## PC 16:0_20:4

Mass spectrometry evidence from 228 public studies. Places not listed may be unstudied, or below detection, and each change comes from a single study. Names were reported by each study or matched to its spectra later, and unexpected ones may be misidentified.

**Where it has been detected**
• blood plasma (Homo sapiens)	25 studies
• blood serum (Mus musculus)	22 studies
• blood serum (Homo sapiens)	20 studies
• liver (Mus musculus)	20 studies
• heart (Mus musculus)	8 studies
• feces (Mus musculus)	8 studies
• blood serum (Rattus norvegicus)	8 studies
• feces (Homo sapiens)	7 studies
• blood plasma (Mus musculus)	5 studies
• brain (Mus musculus)	5 studies
• breast milk (Homo sapiens)	4 studies
• gastrocnemius muscle (Mus musculus)	4 studies
• cerebral cortex (Mus musculus)	3 studies
• cecal contents (Mus musculus)	3 studies
• blood serum (Gallus gallus)	2 studies
• HCT116 cells (Homo sapiens)	2 studies
• MDA-MB-231 cells (Homo sapiens)	2 studies
• lung (Mus musculus)	2 studies
• striatum (Mus musculus)	2 studies
• hippocampus (Mus musculus)	2 studies
• colon (Mus musculus)	2 studies
• kidney (Mus musculus)	2 studies
• quadriceps muscle (Mus musculus)	2 studies
• blood plasma (Ovis aries)	2 studies
• blood plasma (Rattus norvegicus)	2 studies
• coelomic fluid (Azumapecten farreri)	1 study
• lung (Canis lupus familiaris)	1 study
• lung (Canis lupus familiaris with Toxocara canis)	1 study
• blood plasma (Capra hircus)	1 study
• blood serum (Capra hircus)	1 study
• feces (Felis catus)	1 study
• blood plasma (Gallus gallus)	1 study
• jejunal contents (Gallus gallus)	1 study
• SiHa cells (Homo sapiens)	1 study
• HEK293 cells (Homo sapiens)	1 study
• blood (Homo sapiens)	1 study
• nasal cavity (Homo sapiens)	1 study
• bronchoalveolar lavage fluid (Homo sapiens with Mycoplasma pneumoniae)	1 study
• aortic valve (Homo sapiens)	1 study
• iPSC-derived brain organoids (Homo sapiens)	1 study
• colostrum (Homo sapiens)	1 study
• colorectal tumor (Homo sapiens)	1 study
• breast cancer xenograft (Homo sapiens with Mus musculus)	1 study
• breast cancer xenograft (Homo sapiens with Mus musculus with Gallus gallus)	1 study
• platelets (Homo sapiens)	1 study
• NCI-H460 cells (Homo sapiens)	1 study
• left atrial appendage (Homo sapiens)	1 study
• synovial fluid (Homo sapiens)	1 study
• N/TERT-1 cells (Homo sapiens)	1 study
• SH-SY5Y cells (Homo sapiens)	1 study
• corneal epithelial cells (Homo sapiens with Panax notoginseng)	1 study
• bronchial epithelial lining fluid (Homo sapiens)	1 study
• sputum (Homo sapiens)	1 study
• Ramos cells (Homo sapiens)	1 study
• saliva (Homo sapiens)	1 study
• urine (Homo sapiens)	1 study
• B cells (Homo sapiens)	1 study
• B cells (Homo sapiens with Human gammaherpesvirus 4)	1 study
• PC-3M cells (Homo sapiens)	1 study
• skin (Homo sapiens)	1 study
• patient-derived xenograft tumor (Homo sapiens with Mus musculus)	1 study
• breast tumor (Homo sapiens)	1 study
• meconium (Homo sapiens)	1 study
• leukocytes (Homo sapiens)	1 study
• meningioma (Homo sapiens)	1 study
• MCF-7 cells (Homo sapiens)	1 study
• HepG2 cells (Homo sapiens)	1 study
• glioblastoma xenograft (Homo sapiens with Mus musculus)	1 study
• OVCAR-8 cells (Homo sapiens)	1 study
• corpus callosum (Homo sapiens)	1 study
• PANC-1 cells (Homo sapiens)	1 study
• SW1990 cells (Homo sapiens)	1 study
• pancreas (Homo sapiens)	1 study
• Panc 10.05 cells (Homo sapiens)	1 study
• breast cancer cell lines (Homo sapiens)	1 study
• ISE6 cells (Ixodes scapularis)	1 study
• ISE6 cells (Ixodes scapularis with Anaplasma phagocytophilum)	1 study
• ISE6 cells (Ixodes scapularis with Borrelia burgdorferi)	1 study
• ISE6 cells (Ixodes scapularis with Rickettsia buchneri)	1 study
• bone marrow-derived dendritic cells (Mus musculus)	1 study
• EO771 cells (Mus musculus)	1 study
• cancer-associated adipocytes (Mus musculus)	1 study
• sperm (Mus musculus)	1 study
• colon contents (Mus musculus)	1 study
• heart left ventricle (Mus musculus)	1 study
• feces (Mus musculus with Rhizopus microsporus)	1 study
• bone marrow-derived osteoclasts (Mus musculus)	1 study
• RAW264.7 cells (Mus musculus)	1 study
• medial prefrontal cortex (Mus musculus)	1 study
• BV-2 cells (Mus musculus)	1 study
• intestinal contents (Mus musculus)	1 study
• frontal lobe (Mus musculus)	1 study
• skin wound (Mus musculus)	1 study
• spleen B cells (Mus musculus)	1 study
• skin (Mus musculus)	1 study
• MSIE cells (Mus musculus)	1 study
• C2C12 cells (Mus musculus)	1 study
• hepatocytes (Mus musculus)	1 study
• milk (Mus musculus)	1 study
• subcutaneous adipose tissue (Mus musculus)	1 study
• epididymal white adipose tissue (Mus musculus)	1 study
• skeletal muscle (Mus musculus)	1 study
• visceral white adipose tissue (Mus musculus)	1 study
• CD8-positive T cells (Mus musculus)	1 study
• embryonic stem cells (Mus musculus)	1 study
• prostate (Mus musculus)	1 study
• placenta (Mus musculus)	1 study
• fetal serum (Mus musculus)	1 study
• embryonic fibroblasts (Mus musculus)	1 study
• eye (Mus musculus)	1 study
• bone marrow-derived megakaryocytes (Mus musculus)	1 study
• megakaryocytes (Mus musculus)	1 study
• retina (Mus musculus)	1 study
• abdominal aorta (Oryctolagus cuniculus)	1 study
• skeletal muscle satellite cells (Ovis aries)	1 study
• left ventricle (Papio anubis)	1 study
• feces (Rattus norvegicus)	1 study
• left ventricle (Rattus norvegicus)	1 study
• hepatocytes (Rattus norvegicus)	1 study
• hippocampus (Rattus norvegicus)	1 study
• cardiomyocytes (Rattus norvegicus)	1 study
• midgut (Sesamia inferens)	1 study
• liver (Silurus meridionalis)	1 study
• blood serum (Sus scrofa)	1 study
• blood plasma (Sus scrofa)	1 study
• backfat (Sus scrofa)	1 study
• heart (Sus scrofa)	1 study
• liver (Sus scrofa)	1 study
• blubber (Tursiops truncatus)	1 study

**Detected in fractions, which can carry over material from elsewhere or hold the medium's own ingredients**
• Huh7 cells, Golgi apparatus (Homo sapiens)	1 study
• PANC-1 cells, culture medium (Homo sapiens)	1 study
• brain, synaptic vesicles (Mus musculus)	1 study
• brain, synaptic junctions (Mus musculus)	1 study
• brain, crude synaptosomal fraction (Rattus norvegicus)	1 study
• brain, synaptosomes (Rattus norvegicus)	1 study
• brain, synaptic junctions (Rattus norvegicus)	1 study

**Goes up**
• blood serum of Sprague Dawley rats; doxorubicin-induced heart failure vs healthy control: 3-fold (n=8)
• colon tissue of male C57BL/6 mice; DSS-induced colitis vs healthy control: 6.2-fold (n=6)
• feces of female C57BL/6J mice; antibiotic treatment vs untreated: 4.8-fold (n=8)
• hearts of mice; cardiomyocyte-specific Zeb1 knockout vs Zeb1 fl/fl littermates: 3.1-fold (n=6)
• liver of mice; high-fat diet vs control diet: 1.5-fold (n=3)

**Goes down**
• blood serum of Sprague Dawley rats; high-dose shengxian decoction vs untreated, both with doxorubicin-induced heart failure: 2.9-fold (n=8)
• megakaryocytes differentiated in culture with thrombopoietin from bone marrow cells of C57BL/6J mice; day 3 vs day 1 of megakaryocyte differentiation: 2-fold (n=3)
• megakaryocytes differentiated in culture with thrombopoietin from bone marrow cells of C57BL/6J mice; day 7 vs day 1 of megakaryocyte differentiation: 1.7-fold (n=3)
• splenic CD8+ T cells from 8-week-old C57BL/6J mice, cultured in vitro; 48 h activation vs naive (0 h): 3.3-fold (n=3)
• splenic CD8+ T cells from 8-week-old C57BL/6J mice, cultured in vitro; 96 h after activation vs naive (0 h): 5.1-fold (n=3)
• mouse EO771 breast cancer cells; palmitoleic acid (5 µM, 2 days) vs DMSO: 2.2-fold (n=3)
• human HCT116 colorectal cancer cells; ECI2 overexpression vs negative control vector: 1.5-fold (n=3)